Intestinal contents metabolites in aged female ICR mice after fecal microbiota transplant from young versus aged donors

Aged female ICR mice (50–58 weeks old) had their gut bacteria depleted by oral antibiotics (bacitracin, neomycin and streptomycin). They were then repeatedly gavaged with fecal suspensions from either young (6–8 weeks) or aged donors. Intestinal digesta were later profiled by untargeted reverse-phase LC-MS. The comparison isolates the effect of donor age on the gut metabolite pool in recipients of the same age.

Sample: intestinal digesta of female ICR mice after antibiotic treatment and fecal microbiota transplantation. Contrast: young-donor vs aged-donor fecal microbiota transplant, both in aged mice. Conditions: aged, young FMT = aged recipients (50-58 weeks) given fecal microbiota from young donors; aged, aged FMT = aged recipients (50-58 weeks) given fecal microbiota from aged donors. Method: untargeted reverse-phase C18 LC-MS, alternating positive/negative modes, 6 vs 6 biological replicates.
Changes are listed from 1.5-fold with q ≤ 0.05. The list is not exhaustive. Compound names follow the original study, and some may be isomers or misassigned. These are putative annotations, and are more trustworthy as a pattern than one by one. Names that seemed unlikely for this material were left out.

Of 206 compounds compared, 1 was higher and 5 lower in “aged, young FMT” than in “aged, aged FMT”.

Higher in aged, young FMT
Indole-3-acetic acid: 2.7x, 6/6 agree

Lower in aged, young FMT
Phenethylamine: 57x, 6/6 agree
CAR 2:0: 4.2x, 6/6 agree
N-Acetylmethionine: 3.7x, 6/6 agree
1-Methylhistidine: 2.5x, 6/6 agree
Putrescine: 2.3x, 6/6 agree

Phenethylamine and putrescine are amines that gut bacteria make by decarboxylating phenylalanine and ornithine or arginine, and both are lower in recipients of young-donor microbiota, with phenethylamine differing more. Indole-3-acetic acid, a tryptophan catabolite largely of bacterial origin, is higher. Digesta metabolites mix microbial, host and dietary sources, so single compounds from an untargeted survey should be read with caution.